LPC 20:3

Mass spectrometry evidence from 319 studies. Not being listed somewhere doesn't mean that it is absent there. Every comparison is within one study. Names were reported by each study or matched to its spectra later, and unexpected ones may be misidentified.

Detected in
* blood serum (Mus musculus): 33 studies
* blood serum (Homo sapiens): 31 studies
* blood plasma (Homo sapiens): 29 studies
* liver (Mus musculus): 20 studies
* feces (Mus musculus): 14 studies
* blood plasma (Mus musculus): 9 studies
* blood serum (Rattus norvegicus): 9 studies
* colon contents (Mus musculus): 6 studies
* heart (Mus musculus): 6 studies
* colon (Mus musculus): 5 studies
* blood plasma (Bos taurus): 4 studies
* blood serum (Bos taurus): 4 studies
* blood plasma (Rattus norvegicus): 3 studies
* blood plasma (Sus scrofa): 3 studies
* blood serum (Capra hircus): 2 studies
* cecal contents (Gallus gallus): 2 studies
* blood plasma (Gallus gallus): 2 studies
* liver (Homo sapiens): 2 studies
* colorectal tumor (Homo sapiens): 2 studies
* skeletal muscle (Homo sapiens): 2 studies
* blood plasma (Macaca mulatta with Plasmodium knowlesi): 2 studies
* cecal contents (Mus musculus): 2 studies
* hippocampus (Mus musculus): 2 studies
* brain (Mus musculus): 2 studies
* kidney (Mus musculus): 2 studies
* blood serum (Ovis aries): 2 studies
* esophagus (Rattus norvegicus): 2 studies
* liver (Rattus norvegicus): 2 studies
* blood serum (Sus scrofa): 2 studies
* biceps femoris muscle (Sus scrofa): 2 studies
* intestinal contents (Acrossocheilus fasciatus): 1 study
* skin (Anas platyrhynchos): 1 study
* liver (Aquarana catesbeiana): 1 study
* wing (Bombyx mori): 1 study
* jejunum (Bos grunniens): 1 study
* jejunum (Bos grunniens with Escherichia coli): 1 study
* jejunum (Bos grunniens with Escherichia coli with Pediococcus pentosaceus): 1 study
* feces (Bos taurus): 1 study
* colostrum (Bos taurus): 1 study
* whole organism (Caenorhabditis elegans): 1 study
* young adult (Caenorhabditis elegans): 1 study
* ovary (Canis lupus familiaris): 1 study
* lung (Canis lupus familiaris): 1 study
* lung (Canis lupus familiaris with Toxocara canis): 1 study
* blood plasma (Capra hircus): 1 study
* ovary (Capra hircus): 1 study
* uterus (Capra hircus): 1 study
* antler tip mesenchyme (Cervus nippon): 1 study
* CHO cells (Cricetulus griseus): 1 study
* intestinal contents (Cyprinus carpio): 1 study
* hindgut (Cyprinus carpio): 1 study
* hindgut (Cyprinus carpio with Aeromonas hydrophila): 1 study
* cultured cells (Euglena gracilis): 1 study
* blood serum (Felis catus): 1 study
* blood plasma (Gallus gallus with Mycoplasma synoviae): 1 study
* cecum (Gallus gallus): 1 study
* jejunal contents (Gallus gallus): 1 study
* blood serum (Gallus gallus): 1 study
* subcutaneous adipose tissue (Gallus gallus domesticus): 1 study
* peripheral blood mononuclear cells (Homo sapiens): 1 study
* HCT116 cells (Homo sapiens): 1 study
* blood (Homo sapiens): 1 study
* Huh7 cells (Homo sapiens): 1 study
* semen (Homo sapiens): 1 study
* HONE-1 cells (Homo sapiens): 1 study
* NCI-H2452 cells (Homo sapiens): 1 study
* iPSC-derived neural cells (Homo sapiens): 1 study
* aortic valve (Homo sapiens): 1 study
* HEK293T cells (Homo sapiens): 1 study
* seminal plasma (Homo sapiens): 1 study
* heart left ventricle (Homo sapiens): 1 study
* breast cancer xenograft (Homo sapiens with Mus musculus with Gallus gallus): 1 study
* breast cancer xenograft (Homo sapiens with Mus musculus): 1 study
* LIM1215 cells (Homo sapiens): 1 study
* diabetic foot ulcer (Homo sapiens with Staphylococcus aureus): 1 study
* saliva (Homo sapiens): 1 study
* NCI-H460 cells (Homo sapiens): 1 study
* HEC-1-B cells (Homo sapiens): 1 study
* feces (Homo sapiens): 1 study
* adipose tissue (Homo sapiens): 1 study
* N/TERT-1 cells (Homo sapiens): 1 study
* 786-O xenograft tumor (Homo sapiens with Mus musculus): 1 study
* kidney (Homo sapiens): 1 study
* biliary organoids (Homo sapiens): 1 study
* breast milk (Homo sapiens): 1 study
* podocytes (Homo sapiens): 1 study
* corneal epithelial cells (Homo sapiens): 1 study
* corneal epithelial cells (Homo sapiens with Panax notoginseng): 1 study
* A2780/DDP cells (Homo sapiens): 1 study
* colorectal cancer organoids (Homo sapiens): 1 study
* uterine fluid (Homo sapiens): 1 study
* meningioma (Homo sapiens): 1 study
* activated T cells (Homo sapiens): 1 study
* nasal mucus (Homo sapiens): 1 study
* H9 embryonic stem cells (Homo sapiens): 1 study
* colorectum (Homo sapiens): 1 study
* OVCAR-8 cells (Homo sapiens): 1 study
* follicular fluid (Homo sapiens): 1 study
* PANC-1 cells (Homo sapiens): 1 study
* SW1990 cells (Homo sapiens): 1 study
* breast cancer cell lines (Homo sapiens): 1 study
* anterior insular cortex (Macaca fascicularis): 1 study
* parietal cortex (Macaca fascicularis): 1 study
* primary visual cortex (Macaca fascicularis): 1 study
* blood plasma (Macaca fascicularis with Plasmodium knowlesi): 1 study
* bone marrow plasma (Macaca fascicularis with Plasmodium knowlesi): 1 study
* blood plasma (Macaca mulatta with Plasmodium coatneyi): 1 study
* bone marrow plasma (Macaca mulatta with Plasmodium knowlesi): 1 study
* hepatopancreas (Macrobrachium rosenbergii): 1 study
* intestinal contents (Micropterus salmoides): 1 study
* blood serum (Moschus berezovskii): 1 study
* glioblastoma (Mus musculus): 1 study
* bone marrow-derived dendritic cells (Mus musculus): 1 study
* duodenal contents (Mus musculus): 1 study
* jejunal contents (Mus musculus): 1 study
* ileal contents (Mus musculus): 1 study
* testis (Mus musculus): 1 study
* tumor-associated macrophages (Mus musculus): 1 study
* oral squamous cell carcinoma (Mus musculus): 1 study
* femur (Mus musculus): 1 study
* gastrocnemius muscle (Mus musculus): 1 study
* heart left ventricle (Mus musculus): 1 study
* group 2 innate lymphoid cells (Mus musculus): 1 study
* bone marrow-derived osteoclasts (Mus musculus): 1 study
* RAW264.7 cells (Mus musculus): 1 study
* hepatocellular carcinoma (Mus musculus): 1 study
* jejunum (Mus musculus): 1 study
* intestinal contents (Mus musculus): 1 study
* frontal lobe (Mus musculus): 1 study
* skin wound (Mus musculus): 1 study
* feces (Mus musculus with Limosilactobacillus fermentum): 1 study
* skeletal muscle (Mus musculus): 1 study
* skin (Mus musculus): 1 study
* KPC cells (Mus musculus): 1 study
* feces (Mus musculus with Saccharomyces boulardii): 1 study
* C2C12 cells (Mus musculus): 1 study
* hepatocytes (Mus musculus): 1 study
* milk (Mus musculus): 1 study
* liver tumor (Mus musculus): 1 study
* colon contents (Mus musculus with Toxoplasma gondii): 1 study
* subcutaneous adipose tissue (Mus musculus): 1 study
* colonic contents (Mus musculus): 1 study
* gut contents (Mus musculus): 1 study
* stomach (Mus musculus): 1 study
* inner ear (Mus musculus): 1 study
* brown adipose tissue (Mus musculus): 1 study
* cerebral cortex (Mus musculus): 1 study
* macrophages (Mus musculus): 1 study
* bone marrow stromal cells (Mus musculus): 1 study
* bone marrow monocytes (Mus musculus): 1 study
* ovary (Mytilus edulis): 1 study
* testis (Mytilus edulis): 1 study
* longissimus dorsi muscle (Oryctolagus cuniculus): 1 study
* abdominal aorta (Oryctolagus cuniculus): 1 study
* blood plasma (Ovis aries): 1 study
* colonic contents (Ovis aries): 1 study
* skeletal muscle satellite cells (Ovis aries): 1 study
* longissimus dorsi muscle (Ovis aries): 1 study
* left ventricle (Papio anubis): 1 study
* cecal contents (Rattus norvegicus): 1 study
* colon (Rattus norvegicus): 1 study
* myocardium (Rattus norvegicus): 1 study
* liver (Silurus meridionalis): 1 study
* intestinal contents (Siniperca chuatsi): 1 study
* backfat (Sus scrofa): 1 study
* abdominal subcutaneous adipose tissue (Sus scrofa): 1 study
* perivascular adipose tissue (Sus scrofa): 1 study
* bone marrow adipose tissue (Sus scrofa): 1 study
* mesenteric adipose tissue (Sus scrofa): 1 study
* epicardial adipose tissue (Sus scrofa): 1 study
* omental adipose tissue (Sus scrofa): 1 study
* subcutaneous adipose tissue (Sus scrofa): 1 study
* intermuscular adipose tissue (Sus scrofa): 1 study
* mammary adipose tissue (Sus scrofa): 1 study
* pericardial adipose tissue (Sus scrofa): 1 study
* perirenal adipose tissue (Sus scrofa): 1 study
* retroperitoneal adipose tissue (Sus scrofa): 1 study
* spleen-associated adipose tissue (Sus scrofa): 1 study
* liver (Sus scrofa): 1 study
* seminal plasma (Tursiops truncatus): 1 study
* blubber (Tursiops truncatus): 1 study

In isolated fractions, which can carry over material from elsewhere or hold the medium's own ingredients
* duodenum, mucus (Camelus bactrianus): 1 study
* jejunum, mucus (Camelus bactrianus): 1 study
* ileum, mucus (Camelus bactrianus): 1 study
* Huh7 cells, Golgi apparatus (Homo sapiens): 1 study
* urine, extracellular vesicles (Homo sapiens): 1 study
* bone marrow, blood plasma (Macaca mulatta with Plasmodium knowlesi): 1 study
* hepatocytes, lipid droplets (Mus musculus): 1 study

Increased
* abdominal aorta of New Zealand white rabbits | balloon-injury atherosclerosis vs sham operation | 3× (n=6)
* blood serum of Holstein dairy cattle | summer heat stress vs normal conditions, growing heifers | 1.7× (n=6)
* blood serum of Holstein dairy cattle | heifers vs growing heifers, both under normal conditions | 2.4× (n=6)
* colon tissue of mice | pre-IBD (high-fat diet plus antibiotics) vs healthy control | 1.6× (n=6)
* Euglena gracilis cultured cells | 80 µmol/L gadolinium (8 days) vs normal medium | 8.1× (n=3)
* duodenal contents of male C57BL/6 mice | 30% alcohol (8 weeks) vs no alcohol | 5.8× (n=6)
* lower esophagus of male Wistar rats | quercetin (100 mg/kg, 14 days) vs saline, both with reflux esophagitis | 1.6× (n=6)
* feces of mice | antibiotic treatment vs none, both PRV-infected (2 dpi) | 5.6× (n=4)
* liver of young male C57BL/6J mice | 2-h nighttime restricted feeding vs ad libitum regular diet | 1.7× (n=5)
* cultured skeletal muscle satellite cells isolated from longissimus dorsi of 1-day-old Hu sheep | insulin adipogenic induction vs uninduced | 2.3× (n=6)

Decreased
* cisplatin-resistant human A2780/DDP ovarian cancer cells | cisplatin (10 µM, 24 h) vs control | 9.2× (n=3)
* human blood plasma | FH-deficient RCC vs no-tumor controls | 2.4× (n=10)
* human blood plasma | FH-deficient RCC vs FH-wildtype RCC | 2.9× (n=10)
* blood plasma of male C57BL/6J mice | dietary ε-polylysine 600 mg/kg vs no ε-polylysine | 2× (n=10)
* blood plasma of male C57BL/6J mice | dietary ε-polylysine 1200 mg/kg vs no ε-polylysine | 1.6× (n=10)
* blood plasma of rhesus macaques (Macaca mulatta) infected with Plasmodium knowlesi sporozoites | necropsy vs time point 1 of Plasmodium knowlesi infection | 3.8× (n=4)
* serum of C57BL/6 mice | cholecystectomy vs sham operation, 6 weeks after surgery | 1.7× (n=6)
* serum of male C57BL/6 mice | intratracheal LPS (8 h) vs saline | 1.9× (n=5)
* serum of Sprague-Dawley rats | forced-swimming fatigue vs normal control | 2.1× (n=3)
* blood serum of men with prostate cancer | castration-resistant vs hormone-sensitive prostate cancer | 2× (n=6)
* human primary triple-negative breast cancer patient-derived xenograft tumour tissue | chick CAM engraftment vs ex vivo slice culture, day 9 | 3.2× (n=3)
* human primary triple-negative breast cancer patient-derived xenograft tumour tissue | day 9 vs day 2 on chick CAM, fresh fragments | 3.7× (n=3)
* feces of mice | fecal microbiota transplantation vs none after antibiotics, both PRV-infected (2 dpi) | 11× (n=4)
* heart of mice | Taz knockout vs wild type, both on control chow | 2.1× (n=6)
* lipid droplets isolated from hepatocytes of male C57BL/6 mice | fasted 14 h vs fed, ATGL knockout | 3.5× (n=3)
* human SW1990 pancreatic cancer cells | JTC801 (3.5 µM, 12 h) vs untreated | 1.6× (n=6)